## TG 14:0_36:5

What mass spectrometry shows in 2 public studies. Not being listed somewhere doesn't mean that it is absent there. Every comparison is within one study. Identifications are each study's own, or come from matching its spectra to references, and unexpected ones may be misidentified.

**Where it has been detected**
  breast cancer cell lines (Homo sapiens)  1 study
  EO771 cells (Mus musculus)  1 study

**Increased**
  mouse EO771 breast cancer cells | palmitoleic acid (5 µM, 2 days) vs DMSO | 3.1-fold (n=3)